FMN

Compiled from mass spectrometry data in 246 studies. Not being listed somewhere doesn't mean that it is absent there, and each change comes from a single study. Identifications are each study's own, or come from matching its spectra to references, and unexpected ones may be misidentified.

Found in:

liver (Mus musculus) [25 studies]
feces (Mus musculus) [7 studies]
cecal contents (Mus musculus) [5 studies]
feces (Homo sapiens) [4 studies]
brain (Mus musculus) [4 studies]
liver (Rattus norvegicus) [4 studies]
cultured cells (Escherichia coli) [3 studies]
cultured cells (Klebsiella pneumoniae) [3 studies]
colon (Mus musculus) [3 studies]
heart (Mus musculus) [3 studies]
cecal contents (Rattus norvegicus) [3 studies]
cultured cells (Salmonella enterica) [3 studies]
cultured cells (Candida albicans) [2 studies]
root (Glycine max) [2 studies]
cultured cells (Helicobacter pylori) [2 studies]
HEK293 cells (Homo sapiens) [2 studies]
AGS cells (Homo sapiens) [2 studies]
testis (Mus musculus) [2 studies]
placenta (Mus musculus) [2 studies]
tumor-associated macrophages (Mus musculus) [2 studies]
hippocampus (Mus musculus) [2 studies]
gastrocnemius muscle (Mus musculus) [2 studies]
kidney (Mus musculus) [2 studies]
blood serum (Mus musculus) [2 studies]
quadriceps muscle (Mus musculus) [2 studies]
liver (Oncorhynchus mykiss) [2 studies]
esophagus (Rattus norvegicus) [2 studies]
cultured cells (Saccharomyces cerevisiae) [2 studies]
cultured cells (Staphylococcus aureus) [2 studies]
cultured cells (Acidithiobacillus ferrooxidans) [1 study]
cultured cells (Alexandrium pacificum) [1 study]
leaf (Amaranthus caudatus) [1 study]
leaf (Amaranthus cruentus) [1 study]
leaf (Amaranthus hypochondriacus) [1 study]
hindgut (Apis mellifera) [1 study]
abdomen (Apis mellifera) [1 study]
liver (Aquarana catesbeiana) [1 study]
root (Arabidopsis thaliana) [1 study]
leaf (Arabidopsis thaliana) [1 study]
leaf (Arabidopsis thaliana with Pseudomonas syringae) [1 study]
cell suspension culture (Arabidopsis thaliana) [1 study]
mycelium (Aspergillus fumigatus) [1 study]
fruiting body (Auricularia heimuer) [1 study]
cultured cells (Auxenochlorella pyrenoidosa) [1 study]
leaf (Avena sativa) [1 study]
cultured cells (Bacillus siamensis) [1 study]
cultured cells (Bacteria) [1 study]
brain (Bombus terrestris) [1 study]
whole organism (Bombyx mori) [1 study]
Malpighian tubules (Bombyx mori) [1 study]
liver (Bos grunniens) [1 study]
jejunum (Bos grunniens) [1 study]
jejunum (Bos grunniens with Escherichia coli) [1 study]
jejunum (Bos grunniens with Escherichia coli with Pediococcus pentosaceus) [1 study]
colostrum (Bos taurus) [1 study]
milk (Bos taurus) [1 study]
mesophyll cells (Brassica napus) [1 study]
cultured cells (Candida glabrata) [1 study]
skeletal muscle (Capra hircus) [1 study]
rumen fluid (Capra hircus) [1 study]
ovary (Capra hircus) [1 study]
uterus (Capra hircus) [1 study]
shoot apical meristem (Carica papaya) [1 study]
cultured cells (Chlorella) [1 study]
cultured cells (Chlorella sp.) [1 study]
cultured cells (Chromochloris zofingiensis) [1 study]
fruit pith (Citrus reticulata) [1 study]
sperm (Crassostrea gigas) [1 study]
oocytes (Crassostrea gigas) [1 study]
hypocotyl (Cucurbita moschata) [1 study]
intestinal contents (Cyprinus carpio) [1 study]
mycelium (Cytospora chrysosperma) [1 study]
mycelium (Diaporthe nobilis with Bacillus velezensis) [1 study]
whole body (Drosophila melanogaster) [1 study]
head (Drosophila melanogaster) [1 study]
muscle (Drosophila melanogaster) [1 study]
gut (Eisenia fetida) [1 study]
liver (Eleutheronema tetradactylum) [1 study]
cultured cells (Euglena gracilis) [1 study]
breast muscle (Gallus gallus) [1 study]
cecal contents (Gallus gallus) [1 study]
jejunal contents (Gallus gallus) [1 study]
liver (Gallus gallus) [1 study]
trophozoites (Giardia duodenalis) [1 study]
trophozoites (Giardia duodenalis with Giardia lamblia virus) [1 study]
cultured cells (Hannaella zeae) [1 study]
erythroblasts (Homo sapiens) [1 study]
HONE-1 cells (Homo sapiens) [1 study]
myometrium (Homo sapiens) [1 study]
colorectal tumor (Homo sapiens) [1 study]
HCT116 cells (Homo sapiens) [1 study]
HK-2 cells (Homo sapiens) [1 study]
U2OS cells (Homo sapiens) [1 study]
diabetic foot ulcer (Homo sapiens with Staphylococcus aureus) [1 study]
THLE-2 cells (Homo sapiens) [1 study]
SK-OV-3 cells (Homo sapiens) [1 study]
skin fibroblasts (Homo sapiens) [1 study]
glioma cells (Homo sapiens) [1 study]
kidney (Homo sapiens) [1 study]
Hep3B cells (Homo sapiens) [1 study]
podocytes (Homo sapiens) [1 study]
gastric cancer cell lines (Homo sapiens) [1 study]
AGS cells (Homo sapiens with Helicobacter pylori) [1 study]
AGS cells (Homo sapiens with Helicobacter pylori with Latilactobacillus sakei) [1 study]
A2780/DDP cells (Homo sapiens) [1 study]
PC-3M cells (Homo sapiens) [1 study]
HEK293T cells (Homo sapiens) [1 study]
patient-derived xenograft tumor (Homo sapiens with Mus musculus) [1 study]
embryonic stem cells (Homo sapiens) [1 study]
saliva (Homo sapiens) [1 study]
SCC13 cells (Homo sapiens) [1 study]
MCF-7 cells (Homo sapiens) [1 study]
MDA-MB-231 cells (Homo sapiens) [1 study]
activated T cells (Homo sapiens) [1 study]
glioblastoma xenograft (Homo sapiens with Mus musculus) [1 study]
ascending aorta (Homo sapiens) [1 study]
colorectum (Homo sapiens) [1 study]
pancreas (Homo sapiens) [1 study]
Panc 10.05 cells (Homo sapiens) [1 study]
ISE6 cells (Ixodes scapularis) [1 study]
ISE6 cells (Ixodes scapularis with Anaplasma phagocytophilum) [1 study]
ISE6 cells (Ixodes scapularis with Borrelia burgdorferi) [1 study]
ISE6 cells (Ixodes scapularis with Rickettsia buchneri) [1 study]
mycelium (Kitasatospora aureofaciens) [1 study]
cultured cells (Komagataella phaffii) [1 study]
anterior insular cortex (Macaca fascicularis) [1 study]
parietal cortex (Macaca fascicularis) [1 study]
primary visual cortex (Macaca fascicularis) [1 study]
cultured cells (Mesorhizobium metallidurans) [1 study]
cultured cells (Mesotaenium endlicherianum) [1 study]
cultured cells (Microcystis aeruginosa) [1 study]
glioblastoma (Mus musculus) [1 study]
bone marrow-derived dendritic cells (Mus musculus) [1 study]
chondrocytes (Mus musculus) [1 study]
duodenal contents (Mus musculus) [1 study]
jejunal contents (Mus musculus) [1 study]
ileal contents (Mus musculus) [1 study]
colon contents (Mus musculus) [1 study]
oral squamous cell carcinoma (Mus musculus) [1 study]
femur (Mus musculus) [1 study]
heart left ventricle (Mus musculus) [1 study]
hepatocellular carcinoma (Mus musculus) [1 study]
jejunum (Mus musculus) [1 study]
medial prefrontal cortex (Mus musculus) [1 study]
MSIE cells (Mus musculus) [1 study]
colorectal tumor (Mus musculus) [1 study]
lung (Mus musculus) [1 study]
liver tumor (Mus musculus) [1 study]
J2 macrophages (Mus musculus) [1 study]
J2 macrophages (Mus musculus with Cowpox virus) [1 study]
gut contents (Mus musculus) [1 study]
NIH-3T3 cells (Mus musculus) [1 study]
skeletal muscle (Mus musculus) [1 study]
prostate (Mus musculus) [1 study]
fetal serum (Mus musculus) [1 study]
cerebral cortex (Mus musculus) [1 study]
embryonic fibroblasts (Mus musculus) [1 study]
striatum (Mus musculus) [1 study]
bone marrow-derived macrophages (Mus musculus) [1 study]
bone marrow monocytes (Mus musculus) [1 study]
cultured cells (Nostoc sp.) [1 study]
abdominal aorta (Oryctolagus cuniculus) [1 study]
developing grain (Oryza sativa) [1 study]
leaf (Oryza sativa) [1 study]
leaf sheath (Oryza sativa) [1 study]
longissimus dorsi muscle (Ovis aries) [1 study]
rhizome (Paris polyphylla) [1 study]
mycelium (Penicillium italicum) [1 study]
root (Peucedanum praeruptorum) [1 study]
stem (Peucedanum praeruptorum) [1 study]
leaf (Peucedanum praeruptorum) [1 study]
flower (Peucedanum praeruptorum) [1 study]
fruit (Peucedanum praeruptorum) [1 study]
flower (Piper sarmentosum) [1 study]
fruit (Piper sarmentosum) [1 study]
stem (Piper sarmentosum) [1 study]
fruiting body (Pleurotus geesteranus) [1 study]
cultured cells (Prochlorococcus marinus) [1 study]
cultured cells (Proteus mirabilis) [1 study]
root (Prunus mume with Prunus persica) [1 study]
root (Prunus mume) [1 study]
cultured cells (Pseudomonas protegens) [1 study]
cultured cells (Pseudomonas umsongensis) [1 study]
colon (Rattus norvegicus) [1 study]
myocardium (Rattus norvegicus) [1 study]
left ventricle (Rattus norvegicus) [1 study]
INS-1 cells (Rattus norvegicus) [1 study]
NRK-49F cells (Rattus norvegicus) [1 study]
cultured cells (Roseovarius nubinhibens) [1 study]
liver (Silurus meridionalis) [1 study]
leaf (Solanum habrochaites) [1 study]
glandular trichome (Solanum habrochaites) [1 study]
leaf (Solanum lycopersicum) [1 study]
glandular trichome (Solanum lycopersicum) [1 study]
leaf (Solanum tuberosum) [1 study]
shoot (Solanum tuberosum) [1 study]
biofilm (Streptococcus mutans) [1 study]
cultured cells (Streptococcus pneumoniae) [1 study]
cultured cells (Streptomyces virginiae) [1 study]
jejunum (Sus scrofa) [1 study]
heart (Sus scrofa) [1 study]
cultured cells (Synechococcus sp.) [1 study]
pupa (Telenomus remus) [1 study]
cultured cells (Thalassiosira pseudonana) [1 study]
larva (Thitarodes xiaojinensis) [1 study]
larva (Thitarodes xiaojinensis with Ophiocordyceps sinensis) [1 study]
fruiting body (Tremella fuciformis) [1 study]
anther (Triticum aestivum with Fusarium graminearum) [1 study]
cultured cells (Yarrowia lipolytica) [1 study]
leaf (Zea mays) [1 study]
aerobic granular sludge (microbial community) [1 study]
enrichment culture (microbial community) [1 study]
anammox biofilm (microbial community) [1 study]
supragingival dental plaque (microbial community with Homo sapiens) [1 study]
hindgut (microbial community with Bombus terrestris) [1 study]

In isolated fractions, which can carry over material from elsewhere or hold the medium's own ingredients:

cell suspension culture, soluble fraction (Arabidopsis thaliana) [1 study]
cultured cells, culture medium (Aspergillus fumigatus) [1 study]
cultured cells, extracellular vesicles (Bacillus subtilis) [1 study]
leaf, nanovesicles (Eruca vesicaria subsp. sativa) [1 study]
cultured cells, culture medium (Escherichia coli) [1 study]
proximal colon, mucus (Mus musculus) [1 study]
mid colon, mucus (Mus musculus) [1 study]
distal colon, mucus (Mus musculus) [1 study]
synthetic bacterial community culture, culture medium (microbial community) [1 study]

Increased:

cisplatin-resistant human A2780/DDP ovarian cancer cells; cisplatin (10 µM, 24 h) vs control: 1.9× (n=3)
Euglena gracilis cultured cells; 80 µmol/L gadolinium (8 days) vs normal medium: 2.5× (n=3)
enterotoxigenic Escherichia coli (ETEC) cells grown 18 h in LB medium; phage-resistant mutant WRP vs wild type: 2× (n=6)
mycelium of Streptomyces strain KH13 (Streptomyces virginiae) scraped from CPDA plates; confrontation culture with fungal pathogen vs KH13 grown alone: 1.9× (n=3)
feces of adults; functional constipation vs healthy: 1.6× (n=21)
roots of soybean (Glycine max) plants; salt stress vs untreated: 9.9× (n=4)
skeletal muscle of adult male C57BL/6J mice; high-fat diet vs standard diet, wild type: 1.6× (n=5)

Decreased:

anthers of Triticum aestivum plants at flowering; Fusarium graminearum co-culture 24 h vs 0 h: 1.9× (n=3)
brain tissue (cortex, hippocampus and thalamus) of male C57BL/6J mice; stroke ipsilateral vs sham, 1 day: 1.7× (n=6)
cecal contents of mice; intestinal Muc2 knockout vs wild type, both with cerulein-induced acute pancreatitis: 3.3× (n=5)
colon tissue of male C57BL/6J mice; 14 Gy abdominal irradiation (3.5 days) vs sham irradiation: 2.6× (n=6)
colorectal tumours of AOM/DSS-treated female C57BL/6J mice; Peptostreptococcus stomatis vs no bacterial intervention: 4.5× (n=3)
cells of Klebsiella pneumoniae clinical isolate KPC2 vs cells of Klebsiella pneumoniae clinical isolate AJ218; strain KPC2 vs strain AJ218, both in RPMI 1640 medium: 5.6× (n=6)
cultures of the diatom Thalassiosira pseudonana CCMP1335; cobalamin limitation vs cobalamin replete, both under saturating light: 2.1× (n=3)
Mesotaenium endlicherianum SAG 12.97 cells grown on solid medium; UV-B for 3 h vs control light at 3 h: 2.1× (n=3)
feces of female C57BL/6J mice; antibiotic treatment vs untreated: quantified only in control (n=8)
surgically resected human kidney tissue from clear cell renal cell carcinoma patients; ccRCC tumour vs adjacent normal kidney: 2.6× (n=11)
kidney of adult male C57BL/6 mice; unilateral ischemia-reperfusion vs sham surgery (day 10): 4.6× (n=4)
roots of Peucedanum praeruptorum plants; flowering vs vegetative stage (root): 5.3× (n=3)
stems of Peucedanum praeruptorum plants; fruiting vs vegetative stage (stem): 2.4× (n=3)